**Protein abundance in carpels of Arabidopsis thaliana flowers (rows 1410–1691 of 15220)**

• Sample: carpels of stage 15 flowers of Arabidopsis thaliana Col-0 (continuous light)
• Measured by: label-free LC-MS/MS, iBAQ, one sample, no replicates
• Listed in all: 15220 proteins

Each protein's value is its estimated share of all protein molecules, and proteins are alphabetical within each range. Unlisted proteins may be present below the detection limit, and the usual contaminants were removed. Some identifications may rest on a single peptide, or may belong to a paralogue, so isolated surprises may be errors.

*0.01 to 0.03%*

| Gene name | Protein id | Name |
| --- | --- | --- |
| ACLB-1 | Q9C522 | ATP-citrate synthase beta chain protein 1 |
| AGAL1 | Q9FT97 | Alpha-galactosidase 1 |
| AGAL3 | Q8VXZ7 | Alpha-galactosidase 3 |
| AGD5 | Q9FL69 | ADP-ribosylation factor GTPase-activating protein AGD5 |
| AGT1 | Q56YA5 | Serine--glyoxylate aminotransferase |
| AHA11 | Q9LV11 | ATPase 11, plasma membrane-type |
| AHA6 | Q9SH76 | ATPase 6, plasma membrane-type |
| AIP1-2 | Q9LV35 | Actin-interacting protein 1-2 |
| ALDH10A9 | Q9STS1 | Aminoaldehyde dehydrogenase ALDH10A9, peroxisomal |
| ALDH5F1 | Q9SAK4 | Succinate-semialdehyde dehydrogenase, mitochondrial |
| ALY4 | Q6NQ72 | THO complex subunit 4D |
| AOR | Q9ZUC1 | NADPH-dependent alkenal/one oxidoreductase, chloroplastic |
| APS4 | Q9S7D8 | ATP sulfurylase 4, chloroplastic |
| APXT | Q42593 | L-ascorbate peroxidase T, chloroplastic |
| ARD3 | Q8W108 | Acireductone dioxygenase 3 |
| ARF3 | P40940 | ADP-ribosylation factor 3 |
| At1g01170 | AT1G01170 | (thale cress) hypothetical protein |
| At1g09870 | AT1G09870 | Multiple inositol polyphosphate phosphatase 1 |
| At1g11360 | AT1G11360 | UspA domain-containing protein |
| At1g11930 | AT1G11930 | Pyridoxal phosphate homeostasis protein |
| At1g12230 | AT1G12230 | transaldolase |
| At1g14450 | Q9M9R9 | NADH dehydrogenase [ubiquinone] 1 beta subcomplex subunit 3-B |
| At1g19480 | AT1G19480 | HhH-GPD domain-containing protein |
| At1g19880 | AT1G19880 | Regulator of chromosome condensation (RCC1) family protein |
| At1g21440 | AT1G21440 | At1g21440 |
| AT1G25211 | AT1G25211 |  |
| At1g27090 | AT1G27090 | (thale cress) hypothetical protein |
| At1g29370 | AT1G29370 | GBF-interacting protein 1 N-terminal domain-containing protein |
| At1g43190 | Q6ICX4 | Polypyrimidine tract-binding protein homolog 3 |
| At1g44835 | AT1G44835 | YbaK/aminoacyl-tRNA synthetase-associated domain-containing protein |
| At1g47710 | Q9S7T8 | Serpin-ZX |
| AT1G51400 | AT1G51400 |  |
| At1g52730 | AT1G52730 | Serine-threonine kinase receptor-associated protein |
| At1g61730 | Q9SYA9 | Probable transcription factor At1g61730 |
| At1g62640 | P49243 | Beta-ketoacyl-[acyl-carrier-protein] synthase III, chloroplastic |
| At1g63290 | AT1G63290 | Ribulose-phosphate 3-epimerase |
| At1g66250 | Q9C7U5 | Glucan endo-1,3-beta-glucosidase 2 |
| At1g68590 | Q9SX22 | Small ribosomal subunit protein cS23z |
| At1g69460 | Q8VY92 | Transmembrane emp24 domain-containing protein p24delta10 |
| At1g70730 | Q9SGC1 | Probable phosphoglucomutase, cytoplasmic 2 |
| At1g71840 | AT1G71840 | Transducin family protein / WD-40 repeat family protein |
| At1g75300 | AT1G75300 | At1g75300 |
| At1g75680 | Q8LCP6 | Endoglucanase 10 |
| At1g78830 | Q9ZVA2 | EP1-like glycoprotein 2 |
| At1g80480 | AT1G80480 | CobW C-terminal domain-containing protein |
| At2g03980 | Q9SIF5 | GDSL esterase/lipase At2g03980 |
| At2g18110 | Q9SI20 | Elongation factor 1-delta 2 |
| At2g21390 | Q9SJT9 | Coatomer subunit alpha-2 |
| At2g24420 | AT2G24420 | AT2G24420 protein |
| AT2G30000 | AT2G30000 |  |
| At2g31725 | AT2G31725 | (thale cress) hypothetical protein |
| At2g32600 | AT2G32600 | At2g32600/T26B15.16 |
| At2g33220 | O49313 | NADH dehydrogenase [ubiquinone] 1 alpha subcomplex subunit 13-B |
| At2g35040 | AT2G35040 | MGS-like domain-containing protein |
| At2g37470 | Q9ZUS0 | Histone H2B.4 |
| At2g39795 | Q8W487 | Uncharacterized protein At2g39795, mitochondrial |
| At2g44640 | AT2G44640 | Expressed protein |
| At2g47050 | AT2G47050 | Invertase/pectin methylesterase inhibitor family protein |
| At3g05600 | AT3G05600 | soluble epoxide hydrolase |
| At3g12050 | AT3G12050 | Uncharacterized protein At3g12050 |
| At3g14560 | AT3G14560 | AT3g14560/MIE1_6 |
| At3g15090 | AT3G15090 | AT3g15090/K15M2_24 |
| At3g15680 | AT3G15680 | At3g15680 |
| At3g17160 | AT3G17160 | At3g17160 |
| At3g18790 | AT3G18790 | (thale cress) hypothetical protein |
| At3g18860 | AT3G18860 | Transducin family protein / WD-40 repeat family protein |
| At3g23300 | Q8H118 | Probable methyltransferase PMT1 |
| At3g27570 | AT3G27570 | AT3g27570/MMJ24_12 |
| At3g28780 | AT3G28780 | DUF1216 domain-containing protein |
| At3g56460 | AT3G56460 | Enoyl reductase (ER) domain-containing protein |
| At3g61200 | AT3G61200 | Thioesterase domain-containing protein |
| At4g08520 | Q8H1F4 | Coatomer subunit zeta-3 |
| At4g13200 | Q8LDV3 | Uncharacterized protein At4g13200, chloroplastic |
| At4g15770 | AT4G15770 | At4g15770 |
| At4g17260 | AT4G17260 | L-lactate dehydrogenase |
| AT4G17720 | AT4G17720 |  |
| At4g17830 | Q9C5C4 | Acetylornithine deacetylase |
| At4g21110 | AT4G21110 | AT4g21110/F7J7_50 |
| At4g21660 | AT4G21660 | Spliceosome associated protein-like |
| At4g23560 | Q9SUS0 | Endoglucanase 20 |
| At4g23620 | AT4G23620 | Ribosomal protein L25/Gln-tRNA synthetase, anti-codon-binding domain-containing protein |
| At4g23895 | AT4G23895 | AT4G23895 protein |
| At4g24330 | AT4G24330 | At4g24330 |
| At4g25900 | AT4G25900 | glucose-6-phosphate 1-epimerase |
| At4g27585 | AT4G27585 | Band 7 domain-containing protein |
| At4g32260 | AT4G32260 | ATPase b'-subunit |
| At4g34215 | Q8L9J9 | Probable carbohydrate esterase At4g34215 |
| At4g39680 | AT4G39680 | SAP domain-containing protein |
| At5g04600 | AT5G04600 | (thale cress) hypothetical protein |
| At5g06290 | Q9C5R8 | 2-Cys peroxiredoxin BAS1-like, chloroplastic |
| At5g08160 | AT5G08160 | non-specific serine/threonine protein kinase |
| At5g10730 | AT5G10730 | NAD(P)-binding domain-containing protein |
| At5g11900 | AT5G11900 | Translation machinery-associated protein 22 |
| At5g14170 | Q9FMT4 | SWI/SNF complex component SNF12 homolog |
| AT5G16660 | AT5G16660 |  |
| At5g21105 | AT5G21105 | L-ascorbate oxidase |
| At5g22880 | Q9FFC0 | Histone H2B.10 |
| At5g23250 | Q8LAD2 | Succinate--CoA ligase [ADP-forming] subunit alpha-2, mitochondrial |
| At5g27430 | Q53YF3 | Signal peptidase complex subunit 3B |
| At5g28040 | F4K5T4 | Probable transcription factor At5g28040 |
| AT5G36210 | AT5G36210 |  |
| At5g38830 | B3LFA4 | Cysteine--tRNA ligase 2, cytoplasmic |
| AT5G40490 | AT5G40490 |  |
| At5g42232 | Q2V321 | Defensin-like protein 115 |
| AT5G43960 | AT5G43960 |  |
| At5g44720 | AT5G44720 | (thale cress) hypothetical protein |
| At5g45950 | Q9FJ41 | GDSL esterase/lipase At5g45950 |
| AT5G48650 | AT5G48650 |  |
| At5g49555 | AT5G49555 | Pyridine nucleotide-disulfide oxidoreductase domain-containing protein 2 |
| At5g58490 | AT5G58490 | NAD-dependent epimerase/dehydratase domain-containing protein |
| AT5G59613 | AT5G59613 |  |
| AT5G63620 | AT5G63620 |  |
| At5g67630 | AT5G67630 | RuvB-like helicase |
| BCE2 | Q9M7Z1 | Lipoamide acyltransferase component of branched-chain alpha-keto acid dehydrogenase complex, mitochondrial |
| BFRUCT4 | Q39041 | Acid beta-fructofuranosidase 4, vacuolar |
| BGAL10 | Q9FN08 | Beta-galactosidase 10 |
| BIP1 | Q9LKR3 | Heat shock 70 kDa protein BIP1 |
| BOB1 | Q9LV09 | Protein BOBBER 1 |
| CCaP1 | Q9SXE9 | Cytosolic calcium-binding protein 1 |
| CDI | Q9XIP8 | Protein CDI |
| CER1 | F4HVY0 | Very-long-chain aldehyde decarbonylase CER1 |
| CFIS2 | Q8GXS3 | Pre-mRNA cleavage factor Im 25 kDa subunit 2 |
| CHLI1 | P16127 | Magnesium-chelatase subunit ChlI-1, chloroplastic |
| CHLM | Q9SW18 | Magnesium protoporphyrin IX methyltransferase, chloroplastic |
| CLB | Q9LEX1 | Calcium-dependent lipid-binding protein |
| CLPB3 | Q9LF37 | Chaperone protein ClpB3, chloroplastic |
| CPN10-2 | O80504 | 10 kDa chaperonin 2, chloroplastic |
| CRD1 | Q9M591 | Magnesium-protoporphyrin IX monomethyl ester [oxidative] cyclase, chloroplastic |
| CRWN1 | F4HRT5 | Protein CROWDED NUCLEI 1 |
| CSE | Q9C942 | Caffeoylshikimate esterase |
| CSN7 | Q94JU3 | COP9 signalosome complex subunit 7 |
| CSP41A | Q9LYA9 | Chloroplast stem-loop binding protein of 41 kDa a, chloroplastic |
| CXE12 | Q9SMN0 | Probable carboxylesterase 12 |
| DAPB1 | O80574 | 4-hydroxy-tetrahydrodipicolinate reductase 1, chloroplastic |
| DBP | O80837 | Remorin |
| DCD | F4HYF3 | Bifunctional D-cysteine desulfhydrase/1-aminocyclopropane-1-carboxylate deaminase, mitochondrial |
| DDB1A | Q9M0V3 | DNA damage-binding protein 1a |
| DIR1 | Q8W453 | Putative lipid-transfer protein DIR1 |
| DRG1 | Q9LQK0 | Developmentally-regulated G-protein 1 |
| DRG3 | Q9SVA6 | Developmentally-regulated G-protein 3 |
| ECI3 | O23300 | Enoyl-CoA delta isomerase 3 |
| ECT2 | Q9LJE5 | YTH domain-containing protein ECT2 |
| EIF2B | Q41969 | Eukaryotic translation initiation factor 2 subunit beta |
| ELF5A-3 | Q9C505 | Eukaryotic translation initiation factor 5A-3 |
| EMB1241 | AT5G17710 |  |
| EMB3004 | Q9SQT8 | Bifunctional 3-dehydroquinate dehydratase/shikimate dehydrogenase, chloroplastic |
| ENO1 | Q9C9C4 | Enolase 1, chloroplastic |
| ENO3 | Q9ZW34 | Cytosolic enolase 3 |
| EXL3 | Q9FHM9 | Protein EXORDIUM-like 3 |
| FAD2 | P46313 | Delta(12)-fatty-acid desaturase |
| FAH | Q8RW90 | Fumarylacetoacetase |
| FDH | Q570B4 | 3-ketoacyl-CoA synthase 10 |
| FDH1 | Q9S7E4 | Formate dehydrogenase, chloroplastic/mitochondrial |
| FOLD4 | O65271 | Bifunctional protein FolD 4, chloroplastic |
| FTIP4 | Q9C8H3 | FT-interacting protein 4 |
| FTSZ1 | Q42545 | Cell division protein FtsZ homolog 1, chloroplastic |
| FTSZ2-2 | Q9LXJ0 | Cell division protein FtsZ homolog 2-2, chloroplastic |
| FXG1 | Q9FXE5 | Alpha-L-fucosidase 3 |
| GGH2 | O65355 | Gamma-glutamyl hydrolase 2 |
| GLU1 | Q9ZNZ7 | Ferredoxin-dependent glutamate synthase 1, chloroplastic/mitochondrial |
| GLY3 | Q9C8L4 | Persulfide dioxygenase ETHE1 homolog, mitochondrial |
| GRF5 | P42645 | 14-3-3-like protein GF14 upsilon |
| GRXS15 | Q8LBK6 | Monothiol glutaredoxin-S15, mitochondrial |
| GRXS17 | Q9ZPH2 | Monothiol glutaredoxin-S17 |
| GSA1 | P42799 | Glutamate-1-semialdehyde 2,1-aminomutase 1, chloroplastic |
| GSDA | Q94BU8 | Guanosine deaminase |
| HACL | Q9LF46 | 2-hydroxyacyl-CoA lyase |
| HEME2 | O22886 | Uroporphyrinogen decarboxylase 2, chloroplastic |
| HIPP26 | Q9SZN7 | Heavy metal-associated isoprenylated plant protein 26 |
| HISN1B | Q8GSJ1 | ATP phosphoribosyltransferase 2, chloroplastic |
| HIT4 | A2RVJ8 | Protein HEAT INTOLERANT 4 |
| HNL | Q9LFT6 | Alpha-hydroxynitrile lyase |
| HSK | Q8L7R2 | Homoserine kinase |
| HSP70-7 | Q9LTX9 | Heat shock 70 kDa protein 7, chloroplastic |
| IMDH1 | Q9FMT1 | 3-isopropylmalate dehydrogenase 1, chloroplastic |
| IMDH2 | P93832 | 3-isopropylmalate dehydrogenase 2, chloroplastic |
| IMPA3 | O04294 | Importin subunit alpha-3 |
| ISPG | F4K0E8 | 4-hydroxy-3-methylbut-2-en-1-yl diphosphate synthase (ferredoxin), chloroplastic |
| JAL22 | O80950 | Jacalin-related lectin 22 |
| KDSB | Q9C920 | 3-deoxy-manno-octulosonate cytidylyltransferase, mitochondrial |
| KLCR1 | O81629 | Protein KINESIN LIGHT CHAIN-RELATED 1 |
| LAP2 | Q944P7 | Leucine aminopeptidase 2, chloroplastic |
| LHB1B2 | AT2G34420 |  |
| LYM2 | O23006 | LysM domain-containing GPI-anchored protein 2 |
| MAP1A | Q9SLN5 | Methionine aminopeptidase 1A |
| MAP65-2 | Q8LEG3 | 65-kDa microtubule-associated protein 2 |
| MBD11 | Q9LW00 | Methyl-CpG-binding domain-containing protein 11 |
| MDAR5 | P92947 | Monodehydroascorbate reductase, chloroplastic/mitochondrial |
| MIC60 | Q9ASV5 | MICOS complex subunit MIC60, mitochondrial |
| MPC1 | Q949R9 | Mitochondrial pyruvate carrier 1 |
| MPPalpha2 | O04308 | Probable mitochondrial-processing peptidase subunit alpha-2, chloroplastic/mitochondrial |
| MRF3 | Q8W4Q4 | MA3 DOMAIN-CONTAINING TRANSLATION REGULATORY FACTOR 3 |
| MS2 | Q9SRV5 | 5-methyltetrahydropteroyltriglutamate--homocysteine methyltransferase 2 |
| MSR4 | P54150 | Peptide methionine sulfoxide reductase A4, chloroplastic |
| MSRB2 | Q9C5C8 | Peptide methionine sulfoxide reductase B2, chloroplastic |
| NAA10 | Q9FKI4 | N-terminal acetyltransferase A complex catalytic subunit NAA10 |
| NAGK | Q9SCL7 | Acetylglutamate kinase, chloroplastic |
| NBP35 | Q8H1Q2 | Cytosolic Fe-S cluster assembly factor NBP35 |
| NDPK2 | O64903 | Nucleoside diphosphate kinase II, chloroplastic |
| NFYC9 | Q8L4B2 | Nuclear transcription factor Y subunit C-9 |
| NIT3 | P46010 | Nitrilase 3 |
| NLP3 | Q8RUF8 | Omega-amidase, chloroplastic |
| NOP5-1 | O04658 | Probable nucleolar protein 5-1 |
| NRPB11 | Q38859 | DNA-directed RNA polymerases II, IV and V subunit 11 |
| NRPB5A | O81098 | DNA-directed RNA polymerases II and IV subunit 5A |
| OEP37 | O80565 | Outer envelope pore protein 37, chloroplastic |
| ORP3C | Q93Y40 | Oxysterol-binding protein-related protein 3C |
| OTC | O50039 | Ornithine transcarbamylase, chloroplastic |
| P4H4 | Q8LAN3 | Probable prolyl 4-hydroxylase 4 |
| PABN1 | Q93VI4 | Polyadenylate-binding protein 1 |
| PAE11 | Q9FH82 | Pectin acetylesterase 11 |
| PDIL1-3 | Q8VX13 | Protein disulfide isomerase-like 1-3 |
| PER42 | Q9SB81 | Peroxidase 42 |
| PEX4 | Q8LGF7 | Protein PEROXIN-4 |
| PHOS32 | Q8VYN9 | Universal stress protein PHOS32 |
| PHOS34 | Q8L4N1 | Universal stress protein PHOS34 |
| PLDDELTA | Q9C5Y0 | Phospholipase D delta |
| PMRT15 | Q8GWT4 | Protein arginine N-methyltransferase 1.5 |
| PRL1 | Q42384 | Protein pleiotropic regulatory locus 1 |
| PRP39-1 | Q93ZR3 | Pre-mRNA-processing factor 39-1 |
| PSAE1 | Q9S831 | Photosystem I reaction center subunit IV A, chloroplastic |
| PSB27-1 | Q9LR64 | Photosystem II repair protein PSB27-H1, chloroplastic |
| PVA12 | Q9SHC8 | Vesicle-associated protein 1-2 |
| PVA13 | Q84WW5 | Vesicle-associated protein 1-3 |
| PYR4 | O04904 | Dihydroorotase, mitochondrial |
| QCR9 | Q9LXJ2 | Cytochrome b-c1 complex subunit 9, mitochondrial |
| RABA1E | O49513 | Ras-related protein RABA1e |
| RABB1C | P92963 | Ras-related protein RABB1c |
| RABD2B | Q9FPJ4 | Ras-related protein RABD2b |
| RAD23C | Q84L31 | Ubiquitin receptor RAD23c |
| RANBP1C | P92985 | Ran-binding protein 1 homolog c |
| RBG3 | Q9FNR1 | Glycine-rich RNA-binding protein 3, mitochondrial |
| RBG5 | Q9C909 | Glycine-rich RNA-binding protein 5, mitochondrial |
| RBG8 | Q03251 | Glycine-rich RNA-binding protein 8 |
| RFNR1 | Q9M0V6 | Ferredoxin--NADP reductase, root isozyme 1, chloroplastic |
| RH8 | Q8RXK6 | DEAD-box ATP-dependent RNA helicase 8 |
| RKL1 | Q9LP77 | Probable inactive receptor kinase At1g48480 |
| RNU1 | Q42404 | U1 small nuclear ribonucleoprotein 70 kDa |
| RPI3 | Q9S726 | Probable ribose-5-phosphate isomerase 3, chloroplastic |
| RPL14A | Q9SIM4 | Large ribosomal subunit protein eL14z |
| RPL24C | O22165 | Probable ribosome biogenesis protein RLP24 |
| RPL31B | Q9STR1 | Large ribosomal subunit protein eL31y |
| RPL7D | Q9LHP1 | Large ribosomal subunit protein uL30w |
| RPN9B | Q8GYA6 | 26S proteasome non-ATPase regulatory subunit 13 homolog B |
| RPS13 | P42732 | Small ribosomal subunit protein uS13c |
| rps18 | P56807 | Small ribosomal subunit protein bS18c |
| RPS9 | Q9XJ27 | Small ribosomal subunit protein uS9c |
| RS41 | P92966 | Serine/arginine-rich splicing factor RS41 |
| SAHH2 | Q9LK36 | Adenosylhomocysteinase 2 |
| SC35 | Q9FMG4 | Serine/arginine-rich splicing factor SC35 |
| SCPL24 | Q9M099 | Serine carboxypeptidase 24 |
| SCPL26 | Q9ZQQ0 | Serine carboxypeptidase-like 26 |
| SEC24A | Q9SFU0 | Protein transport protein SEC24 A |
| SKD1 | Q9ZNT0 | Protein SUPPRESSOR OF K(+) TRANSPORT GROWTH DEFECT 1 |
| SLY1 | Q9SL48 | SEC1 family transport protein SLY1 |
| SOX | Q9S850 | Sulfite oxidase |
| SPDSYN2 | O48661 | Spermidine synthase 2 |
| SQD1 | O48917 | UDP-sulfoquinovose synthase, chloroplastic |
| SSL10 | Q4V3D9 | Protein STRICTOSIDINE SYNTHASE-LIKE 10 |
| SSRP1 | Q05153 | FACT complex subunit SSRP1 |
| STR2 | Q24JL3 | Thiosulfate/3-mercaptopyruvate sulfurtransferase 2 |
| STT3A | Q93ZY3 | Dolichyl-diphosphooligosaccharide--protein glycosyltransferase subunit STT3A |
| THF1 | Q9SKT0 | Protein THYLAKOID FORMATION 1, chloroplastic |
| TIC40 | Q9FMD5 | Protein TIC 40, chloroplastic |
| TIG | Q8S9L5 | Trigger factor-like protein TIG, Chloroplastic |
| TIM13 | Q9XH48 | Mitochondrial import inner membrane translocase subunit TIM13 |
| TIM8 | Q9XGY4 | Mitochondrial import inner membrane translocase subunit TIM8 |
| TIM9 | Q9XGX9 | Mitochondrial import inner membrane translocase subunit TIM9 |
| TOC33 | O23680 | Translocase of chloroplast 33, chloroplastic |
| TOM40-1 | Q9LHE5 | Mitochondrial import receptor subunit TOM40-1 |
| TRX4 | Q39239 | Thioredoxin H4 |
| TSB2 | P25269 | Tryptophan synthase beta chain 2, chloroplastic |
| TUBB9 | P29517 | Tubulin beta-9 chain |
| TUBG1 | P38557 | Tubulin gamma-1 chain |
| U2AF65A | O23212 | Splicing factor U2af large subunit A |
| UBC30 | Q9FKT3 | Ubiquitin-conjugating enzyme E2 30 |
| UGD4 | Q9FM01 | UDP-glucose 6-dehydrogenase 4 |
| UREG | O64700 | Urease accessory protein G |
| VHA-d2 | Q9LHA4 | V-type proton ATPase subunit d2 |
| VIP3 | Q9SZQ5 | WD repeat-containing protein VIP3 |
| VPS53 | Q0WQF4 | Vacuolar protein sorting-associated protein 53 A |
| WHY1 | Q9M9S3 | Single-stranded DNA-binding protein WHY1, chloroplastic |